Title: PI 34:3

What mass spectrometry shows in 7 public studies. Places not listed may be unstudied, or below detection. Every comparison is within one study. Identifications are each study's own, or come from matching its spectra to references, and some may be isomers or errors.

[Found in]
  whole body (Anopheles coluzzii with Plasmodium falciparum); 1 study
  seedling (Arabidopsis thaliana); 1 study
  wing (Bombyx mori); 1 study
  whole organism (Caenorhabditis elegans); 1 study
  esophageal squamous cell carcinoma cells (Homo sapiens); 1 study
  kidney (Mus musculus); 1 study
  fruit pericarp (Solanum lycopersicum); 1 study
  leaf (Solanum lycopersicum); 1 study

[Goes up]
  ApoD2 knockout vs wild type, in wings of Bombyx mori pupae at stage P3: 1.6-fold (n=4)

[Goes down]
  ischemia-reperfusion injury (45 days) vs uninjured, aged mice, in kidneys of male C57BL/6J mice: 2.9-fold (n=3)
  aged (12 months) vs young (8 weeks), both after ischemia-reperfusion injury, in kidneys of male C57BL/6J mice: 1.8-fold (n=3)